== Polar cationic metabolites in feces of healthy C57BL/6J mice (positive-mode HILIC) ==

Feces from adult C57BL/6J mice given only drinking water were extracted with methanol. The extracts were analysed by targeted hydrophilic interaction chromatography with triple-quadrupole mass spectrometry in positive ionization mode, which captures amino acids, amines, acylcarnitines, nucleosides and vitamins. These mice were untreated controls in a colitis study.

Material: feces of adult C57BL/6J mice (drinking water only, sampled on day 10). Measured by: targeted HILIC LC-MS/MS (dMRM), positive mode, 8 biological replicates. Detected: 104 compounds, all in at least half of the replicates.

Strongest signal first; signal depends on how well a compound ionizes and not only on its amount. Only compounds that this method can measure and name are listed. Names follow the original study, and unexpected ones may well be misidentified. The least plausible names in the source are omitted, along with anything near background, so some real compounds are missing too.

Choline; Creatinine; N-Acetylputrescine; Proline; 4-Guanidinobutanoic acid or Deoxycarnitine; N-Acetylmannosamine; Deoxyadenosine; Thiamine; Hypoxanthine; Betaine; Nicotinic acid; Pantothenic acid; Histamine; Lysine; Guanine; SDMA or ADMA; Histidine; Adenosine.
N-Acetyllysine; Pipecolic acid; CAR 16:0; Putrescine; CAR 2:0; Citrulline; Glutamic acid; CAR 18:0; 4-Pyridoxic acid; Arginine; N6,N6,N6-Trimethyllysine; Cadaverine; Alanine; Carnitine; Glutamine; Phenylalanine; CAR 14:0; Nicotinamide.
Trigonelline; Trimethylamine; Methylguanidine; CAR 4:0; Isoleucine; Agmatine; Deoxyguanosine; Biotin; Tyramine; 3-Methylhistamine; Hexose; GABA; Hydroxyproline; Valine; Leucine; CAR 3:0; Kynurenic acid; Ethanolamine.
4-Acetamidobutanoic acid; 5'-Methylthioadenosine; 5-Hydroxyindoleacetic acid; Anserine; Imidazoleacetic acid; Taurine; CAR 12:0; Methionine; Tryptophan; Serotonin; CAR 5:0; Serine; Tyrosine; Riboflavin; Epinephrine; NAD+; Histidinol; 2-Aminobutyric acid.
Thymine; Carnosine; 1,3-Diaminopropane; 1-Methylnicotinamide; Dimethylglycine; Phenethylamine; 6-Hydroxynicotinic acid; beta-Alanine or Sarcosine; Guanidoacetic acid; Thymidine; Guanosine; S-Adenosylmethionine; N-Acetylasparagine; N-Methylglutamic acid; CAR 8:0; Paraxanthine; Tryptamine; CAR 6:0.
5-Hydroxylysine; Anthranilic acid; CAR 10:0; 2-Aminoadipic acid; Acetylcholine; 3-Aminoisobutyric acid; 3-Methoxytyramine; Xanthosine; Glycine; Asparagine; 5-Hydroxytryptophan; CAR 5:0-DC; Glycocholic acid; Cystine.

Choline gives the strongest signal, followed by creatinine, N-acetylputrescine and proline. N-Acetylputrescine and B vitamins such as thiamine, nicotinic acid and pantothenic acid are prominent.